# Lipids identified by targeted LC-MS/MS in skin of female mice with imiquimod-induced psoriasis-like inflammation

Imiquimod is a Toll-like receptor 7 agonist; applied repeatedly to mouse skin, it induces a psoriasis-like dermatitis with a thickened, inflamed epidermis. This study links altered bile acid profiles to psoriasis and treats mice with glycochenodeoxycholic acid, an agonist of the bile acid receptor FXR, which the authors propose improves skin inflammation by boosting keratinocyte lipid metabolism and fatty acid oxidation. Skin lipids were surveyed with a targeted multiple-reaction-monitoring panel, and the names here cover all imiquimod-treated groups together, with or without the additional treatment.

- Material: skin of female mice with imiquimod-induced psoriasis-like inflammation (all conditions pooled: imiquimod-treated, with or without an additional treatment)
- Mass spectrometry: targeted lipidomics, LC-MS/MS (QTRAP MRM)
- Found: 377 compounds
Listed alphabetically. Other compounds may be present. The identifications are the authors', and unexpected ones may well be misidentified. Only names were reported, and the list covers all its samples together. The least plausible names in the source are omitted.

- 11-HETE
- 12,13-EpOME
- 12-HEPE
- 12-HETE
- 14-HDHA
- 15-HETE
- 5-HETE
- 9,10-DiHOME
- 9,10-EpOME
- 9-HOTrE
- Arachidic acid
- Behenic acid
- Capric acid
- CAR 10:0
- CAR 10:1
- CAR 12:0
- CAR 14:0
- CAR 14:1
- CAR 16:0
- CAR 16:1
- CAR 18:0
- CAR 18:1
- CAR 18:2
- CAR 2:0
- CAR 3:0
- CAR 4:0
- CAR 5:0
- CAR 6:0
- CAR 8:0
- Carnitine
- CE 16:1
- CE 18:0
- CE 18:1
- CE 18:2
- CE 20:4
- CE 22:6
- Cer 18:0;O2/16:0
- Cer 18:0;O2/18:0
- Cer 18:0;O2/22:0
- Cer 18:0;O2/24:0
- Cer 18:0;O2/24:1
- Cer 18:1;O2/14:0
- Cer 18:1;O2/16:0
- Cer 18:1;O2/20:0
- Cer 18:1;O2/22:0
- Cer 18:1;O2/22:0;O
- Cer 18:1;O2/22:1
- Cer 18:1;O2/23:0
- Cer 18:1;O2/23:0(2OH)
- Cer 18:1;O2/24:0
- Cer 18:1;O2/24:0;(2OH)
- Cer 18:1;O2/24:1
- Cer 18:1;O2/25:0
- Cer 18:1;O2/26:0
- Cer 18:1;O2/26:0;O
- Cer 18:1;O2/26:1
- Cer 18:2;O2/16:0
- Cer 18:2;O2/18:0
- Cer 18:2;O2/20:0
- Cer 18:2;O2/22:0
- Cer 18:2;O2/24:0
- Cer 18:2;O2/24:1
- Chenodeoxycholic acid
- Cholesterol
- Coenzyme Q10
- Coenzyme Q9
- DG 14:0_18:2
- DG 16:0_16:0
- DG 16:0_18:0
- DG 16:0_18:1
- DG 16:0_22:6
- DG 16:1_18:2
- DG 18:0_18:0
- DG 18:0_18:1
- DG 18:0_18:2
- DG 18:0_20:4
- DG 18:0_22:6
- DG 18:1_18:1
- DG 18:1_20:4
- DG 18:2_18:2
- FA 16:1
- FA 18:1
- FA 18:2
- FA 18:3
- FA 20:1
- FA 20:2
- FA 20:3
- FA 20:4
- FA 20:5
- FA 22:4
- FA 22:5
- FA 22:6
- FA 24:1
- Heptadecanoic acid
- Hex2Cer 18:1;O2/16:0
- Hexacosanoic acid
- HexCer 18:1;O2/16:0
- HexCer 18:1;O2/18:0
- HexCer 18:1;O2/20:0
- HexCer 18:1;O2/22:0
- HexCer 18:1;O2/24:0
- HexCer 18:1;O2/24:1
- HexCer 18:1;O2/26:0
- Lignoceric acid
- LPA 16:0
- LPA 18:0
- LPA 18:1
- LPA 18:2
- LPA 20:4
- LPC 14:0
- LPC 15:0
- LPC 16:0
- LPC 16:1
- LPC 17:0
- LPC 18:0
- LPC 18:1
- LPC 18:2
- LPC 18:3
- LPC 20:3
- LPC 20:4
- LPC 20:5
- LPC 22:5
- LPC 22:6
- LPC O-16:0
- LPC O-18:0
- LPC O-18:1
- LPE 16:0
- LPE 18:0
- LPE 18:1
- LPE 18:2
- LPE 20:4
- LPE 22:6
- LPE P-16:0
- LPE P-18:0
- LPE P-18:1
- LPG 16:0
- LPG 18:0
- LPG 18:1
- LPI 16:0
- LPI 18:0
- LPI 18:1
- LPI 18:2
- LPI 20:4
- MG 16:0
- MG 18:0
- MG 18:1
- MG 18:2
- Myristic acid
- PA 16:0_18:0
- PA 16:0_18:1
- PA 16:0_18:2
- PA 18:0_18:1
- PA 18:0_20:4
- PA 18:0_22:6
- PA 18:1_18:1
- PA 18:1_18:2
- Palmitic acid
- PC 14:0_16:0
- PC 14:0_18:1
- PC 16:0_16:0
- PC 16:0_16:1
- PC 16:0_18:0
- PC 16:0_18:1
- PC 16:0_18:2
- PC 16:0_20:3
- PC 16:0_20:4
- PC 16:0_22:4
- PC 16:0_22:5
- PC 16:0_22:6
- PC 18:0_18:1
- PC 18:0_18:2
- PC 18:0_20:3
- PC 18:0_20:4
- PC 18:0_22:6
- PC 18:1_18:1
- PC 18:1_18:2
- PC 18:1_20:4
- PC 18:1_22:6
- PC 18:2_18:2
- PC 18:2_20:4
- PC O-16:0_20:4
- PC O-18:0_20:4
- PE 16:0_16:0
- PE 16:0_18:1
- PE 16:0_18:2
- PE 16:0_20:3
- PE 16:0_20:4
- PE 16:0_22:4
- PE 16:0_22:5
- PE 16:0_22:6
- PE 18:0_18:1
- PE 18:0_18:2
- PE 18:0_20:3
- PE 18:0_20:4
- PE 18:0_22:4
- PE 18:0_22:5
- PE 18:0_22:6
- PE 18:1_18:1
- PE 18:1_18:2
- PE 18:1_20:4
- PE 18:1_22:6
- PE O-16:0_18:1
- PE O-16:0_18:2
- PE O-16:0_20:4
- PE O-16:0_22:4
- PE O-16:0_22:6
- PE O-18:0_18:1
- PE O-18:0_20:4
- PE O-18:0_22:4
- PE O-18:0_22:5
- PE O-18:0_22:6
- PE O-18:1_16:0
- PE O-18:1_18:2
- PE O-18:1_22:6
- PE P-16:0_16:1
- PE P-16:0_18:0
- PE P-16:0_18:1
- PE P-16:0_18:2
- PE P-16:0_20:3
- PE P-16:0_20:4
- PE P-16:0_22:5
- PE P-16:0_22:6
- PE P-18:0_18:1
- PE P-18:0_20:3
- PE P-18:0_20:4
- PE P-18:0_22:4
- PE P-18:0_22:5
- PE P-18:1_18:1
- PE P-18:1_18:2
- PE P-18:1_20:4
- PE P-18:1_22:5
- PE P-18:1_22:6
- Pentadecanoic acid
- PG 16:0_16:0
- PG 16:0_16:1
- PG 16:0_18:0
- PG 16:0_18:1
- PG 16:0_18:2
- PG 16:0_20:4
- PG 16:0_22:6
- PG 18:0_18:1
- PG 18:0_18:2
- PG 18:0_20:4
- PG 18:0_22:6
- PG 18:1_18:1
- PG 18:1_18:2
- PG 18:1_20:4
- PG 18:2_18:2
- PGD2
- PI 16:0_16:0
- PI 16:0_16:1
- PI 16:0_18:0
- PI 16:0_18:1
- PI 16:0_18:2
- PI 16:0_20:3
- PI 16:0_20:4
- PI 16:0_22:6
- PI 16:1_18:1
- PI 18:0_18:1
- PI 18:0_18:2
- PI 18:0_20:3
- PI 18:0_20:4
- PI 18:0_22:4
- PI 18:0_22:5
- PI 18:0_22:6
- PI 18:1_18:1
- PI 18:1_18:2
- PI 18:1_20:4
- Prostaglandin E2
- Prostaglandin F2alpha
- PS 16:0_18:0
- PS 16:0_18:1
- PS 16:0_18:2
- PS 16:0_20:4
- PS 16:0_22:6
- PS 16:1_18:0
- PS 18:0_18:0
- PS 18:0_18:1
- PS 18:0_18:2
- PS 18:0_20:3
- PS 18:0_20:4
- PS 18:0_22:4
- PS 18:0_22:5
- PS 18:0_22:6
- PS 18:1_18:1
- PS 18:1_20:4
- PS 18:1_22:6
- SM 18:0;O2/16:0
- SM 18:0;O2/18:0
- SM 18:1;O2/14:0
- SM 18:1;O2/16:0
- SM 18:1;O2/16:1
- SM 18:1;O2/18:1
- SM 18:1;O2/20:0
- SM 18:1;O2/22:0
- SM 18:1;O2/22:1
- SM 18:1;O2/23:0
- SM 18:1;O2/24:1
- SM 18:2;O2/24:1
- SPB 18:0;O2
- SPB 18:1;O2
- Stearic acid
- Taurochenodeoxycholic acid
- Taurocholic acid
- TG 12:0_14:0_16:0
- TG 12:0_14:0_16:1
- TG 12:0_14:0_18:1
- TG 12:0_14:0_18:2
- TG 12:0_16:0_16:0
- TG 12:0_16:0_16:1
- TG 12:0_16:0_18:1
- TG 12:0_16:0_18:2
- TG 12:0_16:1_18:2
- TG 12:0_18:2_18:2
- TG 14:0_14:0_16:0
- TG 14:0_14:0_16:1
- TG 14:0_16:0_16:0
- TG 14:0_16:0_16:1
- TG 14:0_16:0_18:0
- TG 14:0_16:0_18:1
- TG 14:0_16:0_18:2
- TG 14:0_16:1_18:1
- TG 14:0_16:1_18:2
- TG 14:0_18:0_18:1
- TG 14:0_18:0_18:2
- TG 14:0_18:2_18:2
- TG 16:0_16:0_16:0
- TG 16:0_16:0_16:1
- TG 16:0_16:0_18:0
- TG 16:0_16:0_18:1
- TG 16:0_16:0_20:4
- TG 16:0_16:0_22:6
- TG 16:0_16:1_16:1
- TG 16:0_16:1_18:1
- TG 16:0_16:1_18:2
- TG 16:0_16:1_18:3
- TG 16:0_16:1_20:4
- TG 16:0_16:1_22:6
- TG 16:0_18:0_18:0
- TG 16:0_18:0_18:1
- TG 16:0_18:0_18:2
- TG 16:0_18:0_20:4
- TG 16:0_18:1_18:1
- TG 16:0_18:1_18:2
- TG 16:0_18:1_20:1
- TG 16:0_18:1_20:4
- TG 16:0_18:1_22:5
- TG 16:0_18:1_22:6
- TG 16:0_18:2_18:2
- TG 16:0_18:2_18:3
- TG 16:0_18:2_20:1
- TG 16:0_18:2_20:4
- TG 16:0_18:2_22:6
- TG 16:1_16:1_18:1
- TG 16:1_16:1_18:2
- TG 16:1_18:1_18:1
- TG 16:1_18:1_18:2
- TG 16:1_18:1_18:3
- TG 16:1_18:2_18:2
- TG 16:1_18:2_18:3
- TG 18:0_18:0_18:1
- TG 18:0_18:1_18:1
- TG 18:0_18:1_18:2
- TG 18:0_18:1_20:4
- TG 18:0_18:1_22:6
- TG 18:0_18:2_20:4
- TG 18:0_18:2_22:6
- TG 18:1_18:1_18:1
- TG 18:1_18:1_18:2
- TG 18:1_18:1_20:1
- TG 18:1_18:1_22:6
- TG 18:1_18:2_18:2
- TG 18:1_18:2_18:3
- TG 18:1_18:2_20:4
- TG 18:1_18:2_22:6
- TG 18:2_18:2_18:3
- TXB2

The panel spans the major skin lipid classes, including ceramides with very long and 2-hydroxylated acyl chains typical of the epidermal barrier, a series of acylcarnitines from C2 to C18 that reflect fatty acid oxidation, and inflammatory eicosanoids such as prostaglandin E2, prostaglandin D2, thromboxane B2 and several HETEs. Chenodeoxycholic acid and the taurine conjugates of cholic and chenodeoxycholic acid were also detected, and these more likely reach the skin from the circulation than arise there.